CAR 14:1

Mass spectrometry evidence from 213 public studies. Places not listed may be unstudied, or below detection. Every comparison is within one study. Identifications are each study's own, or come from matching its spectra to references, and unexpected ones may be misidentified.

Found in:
  blood plasma (Homo sapiens)  24 studies
  blood serum (Mus musculus)  24 studies
  blood serum (Homo sapiens)  21 studies
  feces (Mus musculus)  11 studies
  blood plasma (Mus musculus)  8 studies
  liver (Mus musculus)  8 studies
  blood serum (Rattus norvegicus)  8 studies
  liver (Rattus norvegicus)  4 studies
  urine (Homo sapiens)  3 studies
  colon (Mus musculus)  3 studies
  heart (Mus musculus)  3 studies
  blood serum (Ovis aries)  3 studies
  blood plasma (Rattus norvegicus)  3 studies
  blood plasma (Bos taurus)  2 studies
  HCT116 cells (Homo sapiens)  2 studies
  skeletal muscle (Homo sapiens)  2 studies
  feces (Homo sapiens)  2 studies
  blood plasma (Macaca mulatta with Plasmodium knowlesi)  2 studies
  colon contents (Mus musculus)  2 studies
  cecal contents (Mus musculus)  2 studies
  heart left ventricle (Mus musculus)  2 studies
  brain (Mus musculus)  2 studies
  skeletal muscle (Mus musculus)  2 studies
  skin (Mus musculus)  2 studies
  blood serum (Sus scrofa)  2 studies
  blood plasma (Sus scrofa)  2 studies
  skin (Ahaetulla prasina)  1 study
  skin (Anas platyrhynchos)  1 study
  jejunum (Bos grunniens)  1 study
  jejunum (Bos grunniens with Escherichia coli)  1 study
  jejunum (Bos grunniens with Escherichia coli with Pediococcus pentosaceus)  1 study
  blood serum (Bos taurus)  1 study
  blood plasma (Canis lupus familiaris)  1 study
  blood plasma (Capra hircus)  1 study
  blood serum (Capra hircus)  1 study
  ovary (Capra hircus)  1 study
  antler tip mesenchyme (Cervus nippon)  1 study
  intestinal contents (Cyprinus carpio)  1 study
  whole adult (Drosophila melanogaster)  1 study
  epidermis (Epinephelus fuscoguttatus x Epinephelus lanceolatus)  1 study
  cecum (Gallus gallus)  1 study
  liver (Gallus gallus)  1 study
  subcutaneous adipose tissue (Gallus gallus domesticus)  1 study
  blood (Homo sapiens)  1 study
  liver (Homo sapiens)  1 study
  NCI-H28 cells (Homo sapiens)  1 study
  aortic valve (Homo sapiens)  1 study
  vagina (Homo sapiens)  1 study
  heart left ventricle (Homo sapiens)  1 study
  endometrial cancer cells (Homo sapiens)  1 study
  diabetic foot ulcer (Homo sapiens with Staphylococcus aureus)  1 study
  colon (Homo sapiens)  1 study
  left atrial appendage (Homo sapiens)  1 study
  tear fluid (Homo sapiens)  1 study
  monocytes (Homo sapiens)  1 study
  synovial fluid (Homo sapiens)  1 study
  786-O xenograft tumor (Homo sapiens with Mus musculus)  1 study
  kidney (Homo sapiens)  1 study
  gastric cancer cell lines (Homo sapiens)  1 study
  breast (Homo sapiens)  1 study
  sputum (Homo sapiens)  1 study
  dried blood spot (Homo sapiens)  1 study
  oropharynx (Homo sapiens)  1 study
  esophageal squamous cell carcinoma cells (Homo sapiens)  1 study
  colorectum (Homo sapiens)  1 study
  follicular fluid (Homo sapiens)  1 study
  PANC-1 cells (Homo sapiens)  1 study
  anterior insular cortex (Macaca fascicularis)  1 study
  parietal cortex (Macaca fascicularis)  1 study
  primary visual cortex (Macaca fascicularis)  1 study
  blood plasma (Macaca fascicularis with Plasmodium knowlesi)  1 study
  bone marrow plasma (Macaca fascicularis with Plasmodium knowlesi)  1 study
  bone marrow plasma (Macaca mulatta with Plasmodium knowlesi)  1 study
  urine (Macaca mulatta with Plasmodium knowlesi)  1 study
  hepatopancreas (Macrobrachium rosenbergii)  1 study
  intestinal contents (Micropterus salmoides)  1 study
  glioblastoma (Mus musculus)  1 study
  duodenal contents (Mus musculus)  1 study
  jejunal contents (Mus musculus)  1 study
  ileal contents (Mus musculus)  1 study
  hepatocellular carcinoma (Mus musculus)  1 study
  tumor-associated macrophages (Mus musculus)  1 study
  skin wound (Mus musculus)  1 study
  feces (Mus musculus with Limosilactobacillus fermentum)  1 study
  feces (Mus musculus with Saccharomyces boulardii)  1 study
  intestine (Mus musculus)  1 study
  intestinal contents (Mus musculus)  1 study
  gastrocnemius muscle (Mus musculus)  1 study
  subcutaneous adipose tissue (Mus musculus)  1 study
  gut contents (Mus musculus)  1 study
  stomach (Mus musculus)  1 study
  heart ventricle (Mus musculus)  1 study
  lens (Mus musculus)  1 study
  lens fiber cells (Mus musculus)  1 study
  epididymal white adipose tissue (Mus musculus)  1 study
  visceral white adipose tissue (Mus musculus)  1 study
  brown adipose tissue (Mus musculus)  1 study
  kidney (Mus musculus)  1 study
  cerebral cortex (Mus musculus)  1 study
  articular cartilage (Mus musculus)  1 study
  blood plasma (Ovis aries)  1 study
  colon (Rattus norvegicus)  1 study
  esophagus (Rattus norvegicus)  1 study
  kidney (Rattus norvegicus)  1 study
  midgut (Sesamia inferens)  1 study
  cervix (Sus scrofa)  1 study
  endometrium (Sus scrofa)  1 study
  abdominal subcutaneous adipose tissue (Sus scrofa)  1 study
  perivascular adipose tissue (Sus scrofa)  1 study
  bone marrow adipose tissue (Sus scrofa)  1 study
  mesenteric adipose tissue (Sus scrofa)  1 study
  epicardial adipose tissue (Sus scrofa)  1 study
  omental adipose tissue (Sus scrofa)  1 study
  subcutaneous adipose tissue (Sus scrofa)  1 study
  intermuscular adipose tissue (Sus scrofa)  1 study
  mammary adipose tissue (Sus scrofa)  1 study
  pericardial adipose tissue (Sus scrofa)  1 study
  perirenal adipose tissue (Sus scrofa)  1 study
  retroperitoneal adipose tissue (Sus scrofa)  1 study
  spleen-associated adipose tissue (Sus scrofa)  1 study
  heart (Sus scrofa)  1 study
  liver (Sus scrofa)  1 study
  larva (Tenebrio molitor)  1 study

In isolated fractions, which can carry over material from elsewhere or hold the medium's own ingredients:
  duodenum, mucus (Camelus bactrianus)  1 study
  jejunum, mucus (Camelus bactrianus)  1 study
  ileum, mucus (Camelus bactrianus)  1 study
  gastric cancer organoids, culture medium (Homo sapiens)  1 study
  bone marrow, blood plasma (Macaca mulatta with Plasmodium knowlesi)  1 study

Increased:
  blood plasma of male Sprague-Dawley rats | high-fat high-fructose diet vs basal diet (10 weeks) | 1.7× (n=6)
  EDTA blood plasma of adults | acute GvHD onset vs no GvHD, both after allogeneic stem cell transplant | 2.3× (n=12)
  EDTA blood plasma of adults | transplant recipients at acute GvHD onset vs healthy sibling donors | 2.3× (n=12)
  blood serum of C57BL/6 mice with cerulein-induced acute pancreatitis | Saccharomyces boulardii vs none, both with acute pancreatitis | 1.9× (n=6)
  blood serum of adults | end-stage renal disease vs healthy | 2.6× (n=68)
  interscapular brown adipose tissue of chow-fed male C57BL/6J mice | dark-phase onset (ZT12) vs light-phase onset (ZT0) | 5.7× (n=4)
  heart ventricle tissue of mice | high-fat diet vs chow, wild type at 4 months | 3× (n=10)
  heart ventricle tissue of mice | high-fat diet vs chow, wild type at 10 months | 2.7× (n=6)
  intestinal contents of largemouth bass (Micropterus salmoides) | high-fat diet vs control diet | 3.5× (n=6)
  surgically resected human kidney tissue from clear cell renal cell carcinoma patients | ccRCC tumour vs adjacent normal kidney | 11× (n=11)
  liver left lateral lobe of male C57BL/6J mice | high-fat high-sucrose diet vs chow, both with NaCl water, 12 months old | 4× (n=8)
  skin of female Yulin black duck embryos | embryonic day 27 vs embryonic day 21 | 9× (n=6)

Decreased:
  human blood plasma | hepatocellular carcinoma vs healthy donors | 2.1× (n=35)
  human blood plasma | benign hepatic lesions vs healthy donors | 2.2× (n=35)
  caecal contents of juvenile BALB/c mice | LPS+OVA airway inflammation vs PBS control, females | 2.3× (n=5)
  jejunum of yak calves | ETEC challenge vs unchallenged control | 2× (n=8)
  lenses of wild-type C57BL/6J mice | postnatal day 3 vs embryonic day 18 | 3× (n=4)
  ovaries of female Jining Gray goats | 4 months old vs 2 months old | 1.8× (n=5)
  adipocytes differentiated in culture from Ovis aries preadipocytes | ACSL1 shRNA knockdown vs control shRNA | 3.9× (n=6)
  human tear fluid collected on Schirmer strips | dry eye disease vs healthy | 1.5× (n=3)